# Free amino acids in human ovarian follicular fluid from women without polycystic ovary syndrome

Follicular fluid was aspirated from the first 16–18 mm ovarian follicle at oocyte retrieval in women without polycystic ovary syndrome who were undergoing assisted reproduction. Follicular fluid bathes the oocyte and its surrounding granulosa cells and carries nutrients derived largely from blood plasma. A targeted gas chromatography–mass spectrometry panel measured free amino acids, with glutamine of particular interest because granulosa cells take it up through the transporter SLC1A5.

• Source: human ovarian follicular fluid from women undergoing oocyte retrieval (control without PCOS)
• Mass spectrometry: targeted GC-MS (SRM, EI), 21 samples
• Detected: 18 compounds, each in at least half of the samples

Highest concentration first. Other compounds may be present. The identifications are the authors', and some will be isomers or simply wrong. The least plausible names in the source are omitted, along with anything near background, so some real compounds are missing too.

| Rank | Compound |
| --- | --- |
| 1 | Glutamine |
| 2 | Alanine |
| 3 | Lysine |
| 4 | Tryptophan |
| 5 | Leucine |
| 6 | Valine |
| 7 | Threonine |
| 8 | Phenylalanine |
| 9 | Glutamic acid |
| 10 | Proline |
| 11 | Serine |
| 12 | Tyrosine |
| 13 | Glycine |
| 14 | Asparagine |
| 15 | Cysteine |
| 16 | Isoleucine |
| 17 | Methionine |
| 18 | Aspartic acid |

Glutamine is by far the leading amino acid in this panel, followed at a distance by alanine, lysine and tryptophan.